Title: Metabolites in leaves of the potato cultivar Favorita 48 hours after Phytophthora infestans inoculation

Young potato (Solanum tuberosum) plants of the late-blight-susceptible cultivar Favorita were sprayed with zoospores of Phytophthora infestans, the oomycete that causes late blight. Leaves were harvested 48 hours later, in a compatible interaction where the pathogen can spread. Extracts were surveyed by untargeted reverse-phase liquid chromatography-mass spectrometry in both ionization modes.

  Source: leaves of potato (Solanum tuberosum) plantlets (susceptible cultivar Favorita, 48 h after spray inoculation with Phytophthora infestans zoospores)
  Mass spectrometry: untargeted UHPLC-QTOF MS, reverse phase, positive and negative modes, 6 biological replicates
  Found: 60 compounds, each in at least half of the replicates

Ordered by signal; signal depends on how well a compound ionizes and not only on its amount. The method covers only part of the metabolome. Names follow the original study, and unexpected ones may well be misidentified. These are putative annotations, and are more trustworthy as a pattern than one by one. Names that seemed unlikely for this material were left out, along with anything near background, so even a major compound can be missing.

  GlcCer
  alpha-Solanine
  9,10,13-TriHOME
  9-HOTrE
  LPC 18:2
  MG 18:3
  LPC 18:3
  9-HODE
  Citric acid
  LPE 18:2
  LPE 16:0
  LPC 16:0
  LPC 18:1
  Tryptophan
  LPE 18:3
  Riboflavin
  MG 18:2
  Glucose 6-phosphate
  Quinic acid
  Rutin
  Adenine
  5'-Methylthioadenosine
  Uridine
  Phenylalanine
  Feruloyl hexose
  UMP
  3-O-p-Coumaroylquinic acid
  Chlorogenic acid
  MG 16:0
  Glyceric acid
  2-Isopropylmalic acid
  Glycerophosphocholine
  Methionine
  LPE 18:1
  Ile-Leu
  Galactosylglycerol
  Sucrose
  Pantothenic acid
  LPE 18:0
  Pipecolic acid
  Aspartic acid
  1-O-p-Coumaroyl-beta-D-glucose
  GMP
  Glutathione disulfide
  Succinic acid
  Ala-Leu
  Ile-Ile
  Abscisic acid
  UDP-galactose
  GDP
  MG 18:1
  Asp-Phe
  PC 16:1_18:2
  Glu-Ala
  Asn-Ile
  9-Oxononanoic acid
  Histidine
  Ferulic acid
  Inosine
  Glutamic acid

Alpha-solanine and a glucosylceramide dominate, followed by oxylipins such as 9,10,13-TriHOME and 9-HOTrE and several lysophospholipids. Hydroxycinnamic acid conjugates, including feruloyl hexose, 3-O-p-coumaroylquinic acid and chlorogenic acid, are detected. Infected leaves may also contain material from the pathogen itself.